Title: Ileal versus duodenal Peyer's patch mucus metabolites in the Bactrian camel

Peyer's patches are aggregates of lymphoid follicles that sample antigens from the gut lumen; Bactrian camels carry them throughout the small intestine, with the ileum the classic site. Mucus swabbed from ileal patches was compared with mucus from duodenal patches of the same healthy camels by untargeted hydrophilic-interaction LC-MS in positive ion mode. Bile and pancreatic juice enter at the duodenum, and conjugated bile acids are reabsorbed mainly in the ileum.

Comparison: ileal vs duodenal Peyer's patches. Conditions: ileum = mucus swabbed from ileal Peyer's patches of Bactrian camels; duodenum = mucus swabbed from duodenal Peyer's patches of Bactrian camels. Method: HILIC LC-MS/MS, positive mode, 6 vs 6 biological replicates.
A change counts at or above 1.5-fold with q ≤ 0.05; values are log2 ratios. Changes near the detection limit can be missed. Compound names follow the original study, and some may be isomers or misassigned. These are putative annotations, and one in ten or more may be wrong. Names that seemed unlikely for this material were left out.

Of 79 compounds compared, 9 were higher and 14 lower in “ileum” than in “duodenum”.

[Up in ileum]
• SM 18:1;O2/18:0  +6.7, 6/6 agree
• Xanthine  +5.0, 6/6 agree
• Nicotinamide  +4.4, 6/6 agree
• Phenylalanine  +3.8, 6/6 agree
• 7-Methylguanine  +3.7, 6/6 agree
• LPC 22:5  +2.2, 6/6 agree
• Pyroglutamic acid  +2.1, 6/6 agree
• ADMA  +2.1, 6/6 agree
• Choline  +1.3, 6/6 agree

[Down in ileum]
• Tyramine  -8.2, 6/6 agree
• Glycodeoxycholic acid  -6.9, 6/6 agree
• CAR 3:0  -6.7, 6/6 agree
• Glycocholic acid  -6.2, 6/6 agree
• Phosphocholine  -4.9, 6/6 agree
• S-Adenosylmethionine  -4.9, 6/6 agree
• CAR 10:0  -4.4, 6/6 agree
• CAR 4:0  -4.2, 6/6 agree
• AMP  -3.7, 6/6 agree
• Ala-Gly  -3.4, 6/6 agree
• Ala-Leu  -3.1, 6/6 agree
• CAR 6:0  -3.1, 6/6 agree
• gamma-Glu-Leu  -2.9, 6/6 agree
• Histamine  -2.7, 6/6 agree

The glycine-conjugated bile acids glycocholic and glycodeoxycholic acid are much lower over ileal patches, along with tyramine, short- and medium-chain acylcarnitines, S-adenosylmethionine, AMP, histamine and small peptides such as Ala-Gly and gamma-Glu-Leu. Higher in the ileum are a sphingomyelin (SM 18:1;O2/18:0), xanthine, nicotinamide, phenylalanine and 7-methylguanine. Since the samples are surface mucus, bile and digesta in each segment contribute to these differences.